**Metabolites detected in mouse serum by negative-mode HILIC LC-MS/MS after myocardial ischemia-reperfusion surgery**

Serum was taken from male C57BL/6J mice seven days after a 30-minute coronary artery ligation with reperfusion, from sham-operated mice, and from injured mice given a traditional Mongolian herbal formula, Wulanwendusu-11, by daily gavage for four weeks beforehand. The formula is a powdered mixture of eleven plants, including Salvia miltiorrhiza (danshen), nutmeg, jujube and cinnamon. The list combines metabolites identified across all groups by hydrophilic-interaction chromatography with negative-ion mass spectrometry.

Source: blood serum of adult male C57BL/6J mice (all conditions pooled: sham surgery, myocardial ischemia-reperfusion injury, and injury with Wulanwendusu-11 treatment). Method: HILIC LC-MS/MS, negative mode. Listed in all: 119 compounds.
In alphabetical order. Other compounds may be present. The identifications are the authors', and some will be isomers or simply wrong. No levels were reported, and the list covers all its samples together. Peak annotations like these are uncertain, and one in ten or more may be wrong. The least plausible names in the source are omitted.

- 1,5-Anhydroglucitol
- 12-Ketolithocholic acid
- 13-HODE
- 2-Hydroxy-3-methylbutyric acid
- 2-Hydroxybutyric acid
- 2-Methyl-3-hydroxybutyric acid
- 2-Oxoglutaric acid
- 3-Hydroxybutyric acid
- 3-Methyl-2-oxobutanoic acid
- 3-Methyl-2-oxovaleric acid
- 4-Acetamidobutanoic acid
- 4-Hydroxybenzoic acid
- 4-Hydroxycinnamic acid
- 4-Hydroxyproline
- 5-Aminopentanoic acid
- 7-Ketodeoxycholic acid
- Acetylglycine
- Ala-Ala
- Allantoin
- alpha-Linolenic acid
- Arachidonic acid
- Asparagine
- Azelaic acid
- Benzoic acid
- beta-Alanine
- beta-Muricholic acid
- Capric acid
- Caproic acid
- Caprylic acid
- Cholesterol sulfate
- Citric acid
- Daidzein 4'-sulfate
- Deoxycholic acid
- Deoxyguanosine
- Deoxyuridine
- EPA
- FA 20:1
- FA 20:2
- FA 22:4
- FA 22:6
- Fructose
- GABA
- Glu-Gly
- Gluconic acid
- Glucose 6-phosphate
- Glucuronic acid
- Glutamic acid
- Gly-Val
- Glyceric acid
- Glycerol 3-phosphate
- Glycine
- Glycolic acid
- Heptadecanoic acid
- Hexadecanedioic acid
- Hippuric acid
- Hydrocinnamic acid
- Hydroxyisocaproic acid
- Hydroxyphenyllactic acid
- Indole-3-carboxaldehyde
- Indole-3-propionic acid
- Indolelactic acid
- Indoxyl sulfate
- Isocitric acid
- Isovalerylglycine
- Lactic acid
- Lauric acid
- LPA 16:0
- LPA 18:0
- LPE 16:1
- LPE 18:2
- LPE P-18:0
- LPE P-18:1
- LPI 18:2
- Malic acid
- Malonic acid
- myo-Inositol
- Myristic acid
- N-Acetylalanine
- N6-Acetyllysine
- Oleic acid
- Orotic acid
- Oxalic acid
- p-Cresol glucuronide
- p-Cresol sulfate
- Palmitic acid
- Palmitoleic acid
- Pantothenic acid
- PE 16:0_18:2
- PE 16:0_20:4
- PE 18:0_18:2
- PE 18:0_20:4
- PE 18:0_22:6
- PE P-16:0/20:4
- PE P-16:0/22:6
- PE P-18:0/18:1
- PE P-18:0/22:6
- PE P-18:1/22:6
- PE P-18:1_18:1
- Pentadecanoic acid
- Phenol sulfate
- Phenyllactic acid
- Phosphoethanolamine
- PI 18:0_20:4
- PI 18:1_20:4
- Pseudouridine
- Pyroglutamic acid
- Pyruvic acid
- Stearic acid
- Taurine
- Tauro-beta-muricholic acid
- Taurocholic acid
- Taurodeoxycholic acid
- Threonic acid
- Thymidine
- Uracil
- Uric acid
- Uridine
- Urocanic acid
- Xanthine

Negative-mode detection favours acidic compounds, so the list holds many free fatty acids, organic acids of the citric acid cycle, bile acids (including the mouse-specific muricholic acids) and phospholipids such as phosphatidylethanolamines, ethanolamine plasmalogens and the anionic phosphatidylinositols. Gut microbial products such as indoxyl sulfate, p-cresol sulfate, hippuric acid and indole-3-propionic acid also appear, as does daidzein sulfate, which most likely comes from soy in the chow.